Title: Metabolites in caecal contents of juvenile male BALB/c control mice (LC-MS, negative mode)

Caecal contents were taken from juvenile male BALB/c mice that received PBS as controls in an airway inflammation study. The caecum holds a dense gut microbial community, so its contents mix diet residues, host secretions such as bile acids, and microbial fermentation products. Metabolites were profiled by untargeted reverse-phase LC-MS in negative ion mode.

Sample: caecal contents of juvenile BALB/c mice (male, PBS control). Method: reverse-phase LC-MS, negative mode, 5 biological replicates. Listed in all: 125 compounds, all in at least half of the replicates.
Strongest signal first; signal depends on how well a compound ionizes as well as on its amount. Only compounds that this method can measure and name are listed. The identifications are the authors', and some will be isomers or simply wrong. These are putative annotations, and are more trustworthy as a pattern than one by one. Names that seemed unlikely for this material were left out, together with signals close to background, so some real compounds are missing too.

Lactic acid
Fructose
Dihydrocaffeic acid
Malic acid
Deoxycholic acid
Azelaic acid
Indole-3-carboxaldehyde
Cholesterol sulfate
Cholic acid
Glutamic acid
4-Pyridoxic acid
Indolelactic acid
Taurine
N-Acetylglutamic acid
Ribose
13-HODE
N-Acetylaspartic acid
2-Hydroxyglutaric acid
Phenyllactic acid
N-Acetylalanine
2-Oxoadipic acid
2-Hydroxy-3-methylpentanoic acid
Suberic acid
Genistein
Pantoic acid
Inosine
Citric acid
Dihydroferulic acid
Xanthurenic acid
Galacturonic acid
N-Acetylvaline
2-Hydroxybutyric acid
Uracil
LPC 16:0
Aspartic acid
Xanthine
Glyceric acid
Taurohyodeoxycholic acid
Uridine
12-Ketodeoxycholic acid
N-Acetylphenylalanine
Pantothenic acid
Quinic acid
N-Acetyltryptophan
2-Oxoglutaric acid
Oxalic acid
Glutaric acid
Uric acid
Phenylacetylglutamic acid
LPG 18:1
Acetylglycine
Gluconic acid
LPE 18:0
Ketoleucine
LPG 16:0
Tauroursodeoxycholic acid
3-Hydroxyisovaleric acid
Hexadecanedioic acid
3-Oxocholic acid
LPC 18:0
4-Hydroxybenzoic acid
Hydroxyphenyllactic acid
N-Acetylleucine
3-Hydroxybutyric acid
Ile-Val
Oleic acid
Protocatechuic acid
Pyruvic acid
Thymidine
Ser-Ala
4-Acetamidobutanoic acid
Ferulic acid
Homovanillic acid
N-Acetylneuraminic acid
Docosahexaenoic acid
Alanine
Desaminotyrosine
Ala-Ala
N-Acetyltyrosine
3-Hydroxymyristic acid
LPE 18:2
gamma-Glu-Leu
Cer 18:0;O2/16:0
Docosapentaenoic acid
Tyr-Ser
Adipic acid
7-Ketodeoxycholic acid
gamma-Glu-Glu
4-Hydroxycinnamic acid
Daidzein 4'-sulfate
2-Hydroxyisobutyric acid
Glu-Val
N-Acetylmuramic acid
Isolithocholic acid
Glycerophosphoric acid
Xanthosine
3,4-Dihydroxyphenylacetic acid
Hyp-Tyr
N-Lactoyltyrosine
Glu-Leu
LPE 15:0
Hyp-Ala
Glu-Phe
Glu-Pro
N-Acetylmethionine
FA 20:3
Adrenic acid
LPC 16:1
Hyp-Leu
Ser-Tyr
N-Lactoyl-phenylalanine
Hyp-Pro
N-Lactoylvaline
Trp-Leu
Gly-Tyr
Cer 18:1;O2/18:0
PC 16:0_16:1
PC 18:1_18:2
Taurolithocholic acid
Phenol sulfate
Trp-Ala
PC 18:0_18:1
Cer 18:0;O2/18:0
PC O-18:1/16:0
3-(3-Hydroxyphenyl)propionic acid sulfate

Organic acids such as lactic and malic acid rank high alongside fructose, and the primary bile acid cholic acid and its microbial product deoxycholic acid are prominent. Several microbial aromatic metabolites appear, including dihydrocaffeic acid, indole-3-carboxaldehyde and indolelactic acid, and the soy isoflavone genistein likely comes from the chow. Ionization efficiency differs widely between compounds, so ranks across different classes are only approximate.